# Homogentisic acid

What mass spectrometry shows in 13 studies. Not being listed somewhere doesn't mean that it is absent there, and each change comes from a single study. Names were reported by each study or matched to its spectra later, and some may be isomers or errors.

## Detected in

* adult female (Anopheles gambiae); 1 study
* root (Arabidopsis thaliana); 1 study
* mycelium (Aspergillus fumigatus); 1 study
* mesophyll cells (Brassica napus); 1 study
* seed (Chenopodium album); 1 study
* seed (Chenopodium formosanum); 1 study
* seed (Chenopodium quinoa); 1 study
* feces (Felis catus); 1 study
* feces (Gallus gallus); 1 study
* tempeh (Glycine max with Rhizopus sp.); 1 study
* blood plasma (Homo sapiens); 1 study
* liver (Mus musculus); 1 study
* feces (Mus musculus); 1 study
* blood serum (Mus musculus); 1 study
* leaf (Solanum lycopersicum); 1 study
* root tip (Solanum lycopersicum); 1 study

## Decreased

* rsl2 rsl4 double mutant vs wild type Col-0 — roots of soil-grown Arabidopsis thaliana plants — 2.7x (n=3)
* sonication 30 min at 20 °C vs no sonication — tempe made from Glycine max soybeans fermented with a Rhizopus starter — 3.6x (n=3)
* sonication 45 min at 20 °C vs no sonication — tempe made from Glycine max soybeans fermented with a Rhizopus starter — 1.6x (n=3)